**PE 16:0_18:2**

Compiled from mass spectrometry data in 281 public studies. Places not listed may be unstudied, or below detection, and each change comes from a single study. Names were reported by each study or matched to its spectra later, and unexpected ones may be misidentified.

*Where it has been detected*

- blood serum (Homo sapiens): 25 studies
- blood plasma (Homo sapiens): 22 studies
- blood serum (Mus musculus): 19 studies
- liver (Mus musculus): 17 studies
- feces (Mus musculus): 9 studies
- heart (Mus musculus): 7 studies
- blood serum (Rattus norvegicus): 7 studies
- feces (Homo sapiens): 5 studies
- blood plasma (Mus musculus): 5 studies
- cecal contents (Mus musculus): 5 studies
- breast milk (Homo sapiens): 4 studies
- gastrocnemius muscle (Mus musculus): 4 studies
- blood serum (Gallus gallus): 3 studies
- HCT116 cells (Homo sapiens): 3 studies
- colon contents (Mus musculus): 3 studies
- root (Arabidopsis thaliana): 2 studies
- shoot (Arabidopsis thaliana): 2 studies
- rumen fluid (Bos taurus): 2 studies
- cecal contents (Gallus gallus): 2 studies
- intestinal contents (Larimichthys crocea): 2 studies
- lung (Mus musculus): 2 studies
- tumor-associated macrophages (Mus musculus): 2 studies
- intestinal contents (Mus musculus): 2 studies
- brain (Mus musculus): 2 studies
- skeletal muscle (Mus musculus): 2 studies
- quadriceps muscle (Mus musculus): 2 studies
- grain (Oryza sativa): 2 studies
- blood plasma (Rattus norvegicus): 2 studies
- cecal content (Rattus norvegicus): 2 studies
- blood serum (Sus scrofa): 2 studies
- milk (Sus scrofa): 2 studies
- leaf (Amaranthus caudatus): 1 study
- seed (Amaranthus caudatus): 1 study
- leaf (Amaranthus cruentus): 1 study
- seed (Amaranthus cruentus): 1 study
- leaf (Amaranthus hypochondriacus): 1 study
- seed (Amaranthus hypochondriacus): 1 study
- subcutaneous adipose tissue (Anser cygnoides): 1 study
- visceral adipose tissue (Anser cygnoides): 1 study
- rosette (Arabidopsis thaliana): 1 study
- taproot (Beta vulgaris): 1 study
- wing (Bombyx mori): 1 study
- milk (Bos grunniens): 1 study
- jejunum (Bos grunniens): 1 study
- jejunum (Bos grunniens with Escherichia coli): 1 study
- jejunum (Bos grunniens with Escherichia coli with Pediococcus pentosaceus): 1 study
- jejunal contents (Bos taurus): 1 study
- milk (Bos taurus): 1 study
- milk (Bubalus bubalis): 1 study
- leaf (Camellia sinensis): 1 study
- milk (Camelus bactrianus): 1 study
- cultured cells (Candida albicans): 1 study
- lung (Canis lupus familiaris): 1 study
- lung (Canis lupus familiaris with Toxocara canis): 1 study
- semen (Capra hircus): 1 study
- blood serum (Capra hircus): 1 study
- milk (Capra hircus): 1 study
- seed (Coffea arabica): 1 study
- CHO cells (Cricetulus griseus): 1 study
- hypocotyl (Cucurbita moschata): 1 study
- kidney marrow (Danio rerio): 1 study
- mycelium (Diaporthe nobilis with Bacillus velezensis): 1 study
- head (Drosophila melanogaster): 1 study
- whole body (Drosophila melanogaster): 1 study
- liver (Eleutheronema tetradactylum): 1 study
- brain (Eleutheronema tetradactylum): 1 study
- milk (Equus asinus): 1 study
- milk (Equus caballus): 1 study
- feces (Felis catus): 1 study
- fruit (Fragaria × ananassa): 1 study
- mycelium (Fusarium oxysporum): 1 study
- seminal plasma (Gallus gallus): 1 study
- liver (Gallus gallus): 1 study
- tuber (Gastrodia elata with Heyndrickxia coagulans): 1 study
- HEK293 cells (Homo sapiens): 1 study
- blood (Homo sapiens): 1 study
- HL-60 cells (Homo sapiens): 1 study
- HepG2 cells (Homo sapiens): 1 study
- NCI-H2452 cells (Homo sapiens): 1 study
- nasal lavage fluid (Homo sapiens): 1 study
- HEK293T cells (Homo sapiens): 1 study
- vagina (Homo sapiens): 1 study
- Huh7 cells (Homo sapiens): 1 study
- iPSC-derived brain organoids (Homo sapiens): 1 study
- colostrum (Homo sapiens): 1 study
- breast cancer xenograft (Homo sapiens with Mus musculus): 1 study
- breast cancer xenograft (Homo sapiens with Mus musculus with Gallus gallus): 1 study
- NCI-H460 cells (Homo sapiens): 1 study
- HEC-1-B cells (Homo sapiens): 1 study
- left atrial appendage (Homo sapiens): 1 study
- synovial fluid (Homo sapiens): 1 study
- tear fluid (Homo sapiens): 1 study
- seminal plasma (Homo sapiens): 1 study
- N/TERT-1 cells (Homo sapiens): 1 study
- A549 cells (Homo sapiens): 1 study
- A549 cells (Homo sapiens with Alphainfluenzavirus influenzae): 1 study
- 786-O xenograft tumor (Homo sapiens with Mus musculus): 1 study
- Hep3B cells (Homo sapiens): 1 study
- SH-SY5Y cells (Homo sapiens): 1 study
- gastric cancer cell lines (Homo sapiens): 1 study
- breast (Homo sapiens): 1 study
- bronchial epithelial lining fluid (Homo sapiens): 1 study
- sputum (Homo sapiens): 1 study
- saliva (Homo sapiens): 1 study
- urine (Homo sapiens): 1 study
- PC-3M cells (Homo sapiens): 1 study
- skin (Homo sapiens): 1 study
- leukocytes (Homo sapiens): 1 study
- gingiva (Homo sapiens): 1 study
- meningioma (Homo sapiens): 1 study
- MDA-MB-231 cells (Homo sapiens): 1 study
- milk (Homo sapiens): 1 study
- H9 embryonic stem cells (Homo sapiens): 1 study
- regulatory T cells (Homo sapiens): 1 study
- follicular fluid (Homo sapiens): 1 study
- pancreas (Homo sapiens): 1 study
- Panc 10.05 cells (Homo sapiens): 1 study
- breast cancer cell lines (Homo sapiens): 1 study
- ISE6 cells (Ixodes scapularis): 1 study
- ISE6 cells (Ixodes scapularis with Anaplasma phagocytophilum): 1 study
- ISE6 cells (Ixodes scapularis with Borrelia burgdorferi): 1 study
- ISE6 cells (Ixodes scapularis with Rickettsia buchneri): 1 study
- larva (Lysiphlebia japonica): 1 study
- pupa (Lysiphlebia japonica): 1 study
- seed (Medicago truncatula): 1 study
- intestinal contents (Micropterus salmoides): 1 study
- bone marrow-derived dendritic cells (Mus musculus): 1 study
- feces (Mus musculus with Romboutsia ilealis): 1 study
- EO771 cells (Mus musculus): 1 study
- sperm (Mus musculus): 1 study
- hematopoietic stem cells (Mus musculus): 1 study
- heart left ventricle (Mus musculus): 1 study
- RAW264.7 cells (Mus musculus): 1 study
- skin wound (Mus musculus): 1 study
- feces (Mus musculus with Limosilactobacillus fermentum): 1 study
- 4T1 tumor (Mus musculus): 1 study
- colon (Mus musculus): 1 study
- skin (Mus musculus): 1 study
- tear fluid (Mus musculus): 1 study
- MSIE cells (Mus musculus): 1 study
- MC3T3-E1 cells (Mus musculus): 1 study
- left ventricle (Mus musculus): 1 study
- colorectal tumor (Mus musculus): 1 study
- colon contents (Mus musculus with Toxoplasma gondii): 1 study
- subcutaneous adipose tissue (Mus musculus): 1 study
- stomach (Mus musculus): 1 study
- epididymal white adipose tissue (Mus musculus): 1 study
- visceral white adipose tissue (Mus musculus): 1 study
- embryonic stem cells (Mus musculus): 1 study
- prostate (Mus musculus): 1 study
- placenta (Mus musculus): 1 study
- fetal serum (Mus musculus): 1 study
- kidney (Mus musculus): 1 study
- embryonic fibroblasts (Mus musculus): 1 study
- inguinal white adipose tissue (Mus musculus): 1 study
- gonadal white adipose tissue (Mus musculus): 1 study
- bone marrow-derived megakaryocytes (Mus musculus): 1 study
- megakaryocytes (Mus musculus): 1 study
- cerebral cortex (Mus musculus): 1 study
- retina (Mus musculus): 1 study
- colon contents (Mus musculus with Trichinella spiralis): 1 study
- hippocampus (Mus musculus): 1 study
- rumen fluid (Ovis aries): 1 study
- colonic contents (Ovis aries): 1 study
- rumen contents (Ovis aries): 1 study
- milk (Ovis aries): 1 study
- left ventricle (Papio anubis): 1 study
- mycelium (Penicillium italicum): 1 study
- phloem (Populus tremula): 1 study
- liver (Rattus norvegicus): 1 study
- cardiomyocytes (Rattus norvegicus): 1 study
- inguinal white adipose tissue (Rattus norvegicus): 1 study
- biceps femoris muscle (Sus scrofa): 1 study
- oocytes (Sus scrofa): 1 study
- cecal content (Sus scrofa): 1 study
- backfat (Sus scrofa): 1 study
- placenta (Sus scrofa): 1 study
- mesenteric adipose tissue (Sus scrofa): 1 study
- retroperitoneal adipose tissue (Sus scrofa): 1 study
- heart (Sus scrofa): 1 study
- liver (Sus scrofa): 1 study
- pupa (Telenomus remus): 1 study
- larva (Tenebrio molitor): 1 study
- larva (Thitarodes xiaojinensis): 1 study
- larva (Thitarodes xiaojinensis with Ophiocordyceps sinensis): 1 study
- anther (Triticum aestivum): 1 study
- bloodstream form (Trypanosoma brucei): 1 study
- leaf (Vitis vinifera): 1 study
- berry (Vitis vinifera): 1 study
- cultured cells (Yarrowia lipolytica): 1 study
- soil (microbial community): 1 study
- pasture forage (microbial community): 1 study
- fermented vegetable (microbial community with Brassica napus with Allium chrysanthum): 1 study
- supragingival dental plaque (microbial community with Homo sapiens): 1 study

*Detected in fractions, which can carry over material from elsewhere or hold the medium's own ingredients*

- duodenum, mucus (Camelus bactrianus): 1 study
- jejunum, mucus (Camelus bactrianus): 1 study
- ileum, mucus (Camelus bactrianus): 1 study
- flight muscle, mitochondria (Drosophila melanogaster): 1 study
- Huh7 cells, Golgi apparatus (Homo sapiens): 1 study
- adipocytes, culture medium (Homo sapiens): 1 study
- hydroponic culture solution, root exudates (Pseudostellaria heterophylla): 1 study
- hydroponic culture solution, root exudates (Pseudostellaria heterophylla with Peucedanum praeruptorum): 1 study
- brain, crude synaptosomal fraction (Rattus norvegicus): 1 study
- brain, synaptosomes (Rattus norvegicus): 1 study
- brain, synaptic junctions (Rattus norvegicus): 1 study

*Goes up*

- critical vs non-critical COVID-19 — citrate blood plasma from adults — 2x (n=18)
- estrogen-only hormone therapy vs no hormone use — serum of postmenopausal women — 1.6x (n=332)
- fatal vs asymptomatic COVID-19 — serum of adult COVID-19 patients without major comorbidities — 3.2x (n=16)
- Envigo (hyperparasitemia-susceptible) vs Jackson (resistant) vendor mice — blood serum of 7-week-old female C57BL/6 mice — 1.7x (n=6)
- calorie restriction (fasted overnight) vs ad libitum feeding (not fasted) — blood serum of 87-week-old female C57BL/6J mice — 3.4x (n=8)
- calorie restriction in two meals (fasted overnight) vs ad libitum feeding (not fasted) — blood serum of 87-week-old female C57BL/6J mice — 2.2x (n=8)
- 8 h time-restricted feeding (fasted overnight) vs ad libitum feeding (not fasted) — blood serum of 87-week-old female C57BL/6J mice — 2.2x (n=7)
- day 3 vs day 1 of megakaryocyte differentiation — megakaryocytes differentiated in culture with thrombopoietin from bone marrow cells of C57BL/6J mice — 1.6x (n=3)
- Charles River (hyperparasitemia-susceptible) vs Jackson (resistant) vendor mice — cecal content of 7-week-old female C57BL/6 mice — 2x (n=6)
- Envigo (hyperparasitemia-susceptible) vs Jackson (resistant) vendor mice — cecal content of 7-week-old female C57BL/6 mice — 2.1x (n=6)
- cefoperazone in drinking water vs clean water — feces of mice — 3.5x (n=5)
- hd4 mutant vs wild type — dehusked grain of Hassawi red rice (Oryza sativa) — 1.9x (n=3)
- four weeks of swimming exercise vs sedentary — heart tissue of C57BL/6J mice — 1.7x (n=5)
- tunicamycin (100 ng/ml) vs DMSO, wild type — roots of 14-day-old Arabidopsis thaliana seedlings grown in vitro — 2.3x (n=6)
- tunicamycin (100 ng/ml) vs DMSO, ire1a ire1b double mutant — roots of 14-day-old Arabidopsis thaliana seedlings grown in vitro — 2.4x (n=6)
- tunicamycin (100 ng/ml) vs DMSO, IRE1A-complemented double mutant — roots of 14-day-old Arabidopsis thaliana seedlings grown in vitro — 2x (n=6)
- tunicamycin (100 ng/ml) vs DMSO, ire1a ire1b double mutant — shoots of 14-day-old Arabidopsis thaliana seedlings grown in vitro — 1.7x (n=6)
- 120 d storage at 5 °C vs at harvest — taproots of greenhouse-grown sugarbeet (Beta vulgaris) plants — 1.7x (n=6)
- high sugar diet (7 days) vs control diet, both fasted — bodies (thorax and abdomen) of adult male Drosophila melanogaster (w1118CS) — 1.7x (n=5)

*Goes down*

- Zadoks stage 69 vs stage 60 — anthers of wheat (Triticum aestivum) — 1.7x (n=6)
- spontaneously hypertensive rats vs Wistar-Kyoto rats — blood plasma of 40-week-old rats — 3.2x (n=6)
- high-fat diet vs normal diet, both with LPS — blood serum of LPS-treated mice — 3x (n=6)
- Trichinella spiralis infection (8 dpi) vs uninfected — colon contents of male C57BL/6 mice — 4.6x (n=6)
- Faecalibacterium prausnitzii plus Peptostreptococcus stomatis vs no bacterial intervention — colorectal tumours of AOM/DSS-treated female C57BL/6J mice — 6.9x (n=3)
- alimentary small cell lymphoma vs healthy — feces of pet cats — 3x (n=11)
- antibiotic treatment vs untreated — feces of female C57BL/6J mice — 2.2x (n=8)
- high-fat diet vs normal control chow — kidneys of 8-month-old female C57BL/6J mice — 2.5x (n=3)
- 30% inulin fiber diet vs regular diet — liver of young male C57BL/6J mice — 1.5x (n=5)
- high-fat diet vs control diet — liver of mice — 2.8x (n=3)
- high-fat diet vs standard diet, wild type — liver of adult male C57BL/6J mice — 1.7x (n=5)
- day 7 thrombopoietin culture vs freshly isolated day 0 — megakaryocytes from bone marrow of C57BL/6J mice — 1.8x (n=3)
- grade II (atypical) vs grade I (benign) meningioma — human meningioma tumour tissue — 1.5x (n=16)
- red vs green light irradiation (90 min), both with UV-activated chitosan/TiO2/Ag film solution — mycelium of Penicillium italicum grown in potato dextrose broth — 4.8x (n=6)
- gonadotropin-treated idiopathic hypogonadotropic hypogonadism vs healthy — seminal plasma of men — 1.6x (n=13)
- storage at 12 °C vs 5 °C, both for 40 d — taproots of greenhouse-grown sugarbeet (Beta vulgaris) plants — 2.1x (n=6)
- storage at 12 °C vs 5 °C, both for 120 d — taproots of greenhouse-grown sugarbeet (Beta vulgaris) plants — 2x (n=6)

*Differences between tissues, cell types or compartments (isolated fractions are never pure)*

- synaptosomes vs crude synaptosomal fraction (P2) — Rattus norvegicus brain — 1.6x lower (n=8)